Title: Plasma glycerophospholipids in male C57BL/6J mice fed 300 mg/kg dietary ε-polylysine versus a control diet

Post-weaning male C57BL/6J mice were fed an AIN-76A diet with or without 300 mg/kg ε-polylysine for about ten weeks, and their plasma was profiled by untargeted reverse-phase LC-MS. ε-Polylysine is a cationic homopolymer of L-lysine made by Streptomyces bacteria. It disrupts microbial membranes and is used as a food preservative. The study asked whether reshaping the gut microbiota with this additive alters host glycerophospholipid metabolism.

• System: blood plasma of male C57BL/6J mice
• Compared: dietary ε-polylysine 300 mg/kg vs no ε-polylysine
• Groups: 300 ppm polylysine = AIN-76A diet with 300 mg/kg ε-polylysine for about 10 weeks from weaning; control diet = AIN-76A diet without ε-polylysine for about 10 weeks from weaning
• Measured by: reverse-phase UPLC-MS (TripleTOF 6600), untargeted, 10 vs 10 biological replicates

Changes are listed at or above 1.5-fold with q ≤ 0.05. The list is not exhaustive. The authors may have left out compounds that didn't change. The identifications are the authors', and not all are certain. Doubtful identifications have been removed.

Of 19 compounds compared, none was higher and 4 lower in “300 ppm polylysine” than in “control diet”.

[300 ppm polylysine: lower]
• PC 14:0_18:1: 2×, 10/10 agree
• LPE 18:0: 1.6×, 9/10 agree
• LPC 22:4: 1.6×, 10/10 agree
• LPC O-18:1: 1.5×, 10/10 agree

Every row that changed went down. Three of the four are lysophospholipids: LPE 18:0, LPC 22:4 and the ether-linked LPC O-18:1.